== Bovine mammary epithelial cells in complete medium versus medium lacking essential amino acids ==

Serum-starved primary bovine mammary epithelial cells were kept for 6 h either in complete DMEM-F12 or in the same medium without its ten essential amino acids. Cell metabolites were then profiled by untargeted HILIC LC-MS/MS. The comparison shows how essential amino acid supply, which feeds protein synthesis and mTOR signalling in milk-producing cells, alters cell metabolism over a short period.

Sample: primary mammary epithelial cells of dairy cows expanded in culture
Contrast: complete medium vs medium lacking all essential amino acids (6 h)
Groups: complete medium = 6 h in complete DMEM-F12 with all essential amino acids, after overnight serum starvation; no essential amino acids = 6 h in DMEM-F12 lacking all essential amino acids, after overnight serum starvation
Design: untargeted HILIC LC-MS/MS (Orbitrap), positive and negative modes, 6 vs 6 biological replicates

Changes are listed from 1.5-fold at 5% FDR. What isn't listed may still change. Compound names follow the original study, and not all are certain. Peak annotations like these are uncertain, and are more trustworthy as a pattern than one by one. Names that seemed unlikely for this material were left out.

Of 88 compounds tested, 7 were higher and 7 lower in “complete medium” than in “no essential amino acids”.

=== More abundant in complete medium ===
5'-Methylthioadenosine — 18x
Threonine — 7.4x
SM 32:1;O2 — 1.7x
Glycerophosphocholine — 1.6x
Cytidine — 1.6x
Glutamic acid — 1.6x
Isobutyrylcarnitine — 1.6x

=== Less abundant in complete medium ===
Glucose — 4.3x
Hypoxanthine — 3.3x
Inosine — 3x
Asparagine — 2.4x
Pyroglutamic acid — 1.9x
Serine — 1.8x
CAR 3:0 — 1.7x

5'-Methylthioadenosine, a by-product of polyamine synthesis from methionine-derived S-adenosylmethionine, shows the largest rise with the full amino acid supply, and threonine rises as expected now that it is supplied. Glucose, hypoxanthine, inosine and asparagine are lower in cells given complete medium. The six replicates per group are culture wells from the same cell preparation, not separate cows.